Intact lipids and pigments of uninfected Chaetoceros tenuissimus cultures

Cells of the bloom-forming centric diatom Chaetoceros tenuissimus were collected on filters from uninfected control cultures two hours into an RNA virus infection experiment. Their lipids were extracted with deuterated recovery standards and profiled by reverse-phase LC-MS in both ion polarities. Values are amounts per cell. Diatom membranes are dominated by plastid glycolipids (MGDG, DGDG, SQDG) and phosphatidylglycerol, and triacylglycerols are the main storage lipid.

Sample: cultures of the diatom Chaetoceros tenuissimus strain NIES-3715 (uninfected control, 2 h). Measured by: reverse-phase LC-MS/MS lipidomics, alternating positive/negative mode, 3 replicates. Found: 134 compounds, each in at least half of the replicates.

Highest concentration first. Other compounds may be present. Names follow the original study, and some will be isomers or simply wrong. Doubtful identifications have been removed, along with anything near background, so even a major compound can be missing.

* Chlorophyll a
* MGDG 36:9
* SQDG 28:0
* TG 48:5
* TG 48:4
* TG 48:3
* SQDG 30:1
* TG 46:2
* TG 48:6
* Pheophytin a
* SQDG 30:2
* SQDG 30:3
* TG 46:4
* TG 46:3
* TG 46:1
* TG 48:2
* PG 32:2
* DGDG 36:7
* MGDG 32:6
* LPC 16:1
* MGDG 32:5
* TG 48:7
* MGDG 36:8
* SQDG 30:4
* TG 46:5
* PG 32:1
* TG 48:1
* SQDG 30:0
* MGMG 16:1
* PG 30:1
* TG 50:6
* TG 52:7
* DGDG 36:6
* MGDG 32:4
* TG 44:1
* TG 48:8
* MGDG 36:6
* MGDG 36:7
* TG 52:8
* PG 32:3
* TG 46:6
* TG 50:5
* TG 52:6
* TG 50:7
* TG 52:9
* MGDG 32:2
* Fucoxanthin
* PG 32:4
* MGDG 32:3
* SQDG 32:4
* LPE 16:1
* TG 50:4
* TG 44:3
* TG 52:10
* TG 44:2
* TG 44:4
* PG 34:2
* PG 30:0
* LPC 22:6
* TG 50:3
* PG 30:2
* PC 36:6
* TG 46:0
* PG 34:1
* SQDG 32:1
* LPE 20:5	found in 2 of 3
* TG 50:2
* DGDG 36:8
* TG 44:0
* SQDG 32:2
* DGDG 32:2
* LPC 20:5	found in 2 of 3
* TG 54:10
* MGDG 34:7
* LPC 18:1
* MGDG 34:5
* TG 54:8
* MGDG 30:1
* TG 50:1
* MGDG 34:8
* TG 54:9
* DGDG 30:1
* LPC 18:2
* MGDG 34:6
* TG 56:11
* MGDG 32:1
* TG 54:7
* DGDG 32:3
* DGMG 16:1
* PG 34:4
* TG 48:0
* LPG 16:0	found in 2 of 3
* SQDG 28:1
* DGDG 34:5
* MGDG 36:5
* MGDG 30:2
* DGDG 32:5
* TG 56:10
* TG 54:11
* DGDG 32:4
* TG 42:0
* PC 32:2
* PE 32:3
* LPC 16:0
* DGDG 32:1
* PG 32:0	found in 2 of 3
* DGDG 32:6
* DGDG 30:2
* PE 32:4
* LPG 16:1	found in 2 of 3
* TG 54:6
* PE 32:2
* DGDG 36:5
* LPC 14:0	found in 2 of 3
* TG 56:12
* TG 52:4
* PE 32:5
* TG 42:1
* MGDG 34:4
* SQDG 32:0
* PC 38:6
* PC 40:10	found in 2 of 3
* Violaxanthin
* alpha-Tocopherol
* DGDG 34:6
* TG 54:5
* TG 52:2
* PC 34:4
* MGDG 34:3
* Diatoxanthin
* PC 34:2
* TG 52:1
* TG 54:4
* Plastoquinone 9	found in 2 of 3

Chlorophyll a leads the list, and pheophytin a and the diatom light-harvesting carotenoid fucoxanthin are also detected, which fits a photosynthetic alga. The thylakoid lipids MGDG, SQDG and PG are prominent among the polar lipids, with highly unsaturated galactolipids such as MGDG 36:9 and 32:6 near the top. Triacylglycerols with 46 to 48 acyl carbons form a large block of abundant species.